Metabolites of wild-type Aeromonas veronii C4 cells by positive-mode HILIC LC-MS

Aeromonas veronii is a Gram-negative pathogen of fish and other animals. Wild-type cells of strain C4 were grown for 20 hours, extracted in cold methanol/acetonitrile/water, and analysed by untargeted hydrophilic-interaction LC-MS in positive ion mode. Compounds were named by matching against a spectral library.

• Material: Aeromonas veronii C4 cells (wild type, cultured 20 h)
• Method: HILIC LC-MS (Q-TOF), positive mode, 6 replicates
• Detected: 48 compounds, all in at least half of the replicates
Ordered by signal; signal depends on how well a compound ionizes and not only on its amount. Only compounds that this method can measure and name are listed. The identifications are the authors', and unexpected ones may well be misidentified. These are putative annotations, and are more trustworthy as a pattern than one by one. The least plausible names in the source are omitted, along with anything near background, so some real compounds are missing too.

| rank | compound |
| --- | --- |
| 1 | Hypoxanthine |
| 2 | 5'-Methylthioadenosine |
| 3 | Adenosine |
| 4 | Inosine |
| 5 | Adenine |
| 6 | Guanosine |
| 7 | Proline |
| 8 | Leucine |
| 9 | CMP |
| 10 | LPE 16:0 |
| 11 | Glycerophosphoethanolamine |
| 12 | Anthranilic acid |
| 13 | Val-Thr |
| 14 | N-Acetylputrescine |
| 15 | Val-Ile |
| 16 | Deoxyadenosine |
| 17 | Ile-Ile |
| 18 | Pantothenic acid |
| 19 | Phenylalanine |
| 20 | Glutamic acid |
| 21 | Cytidine |
| 22 | cAMP |
| 23 | Ile-Arg |
| 24 | Val-Arg |
| 25 | Arg-Gln |
| 26 | Arg-Glu |
| 27 | Thymine |
| 28 | Deoxyinosine |
| 29 | Arg-Ala |
| 30 | Val-Ala |
| 31 | Val-Val |
| 32 | Val-Phe |
| 33 | Xanthine |
| 34 | Phe-Arg |
| 35 | Ile-Met |
| 36 | Pro-Glu |
| 37 | Ile-Asn |
| 38 | Ile-Thr |
| 39 | Citrulline |
| 40 | Leu-Trp |
| 41 | Val-Met |
| 42 | UMP |
| 43 | Ala-Glu |
| 44 | UDP |
| 45 | Phe-Glu |
| 46 | His-Glu |
| 47 | Phe-Tyr |
| 48 | Acetyl-CoA |

Purine bases and nucleosides lead the list: hypoxanthine, 5'-methylthioadenosine, adenosine, inosine, adenine and guanosine. Many short dipeptides are detected, likely products of protein turnover. Intensities depend on how readily each compound ionizes, so ranks are not molar amounts.